# Glutamic acid methyl ester

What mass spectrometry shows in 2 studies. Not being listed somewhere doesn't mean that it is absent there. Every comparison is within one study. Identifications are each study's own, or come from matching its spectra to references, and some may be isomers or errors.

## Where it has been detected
- cultured cells (Schizosaccharomyces pombe) — 2 studies
- blood (Homo sapiens) — 1 study
- blood plasma (Homo sapiens) — 1 study
- red blood cells (Homo sapiens) — 1 study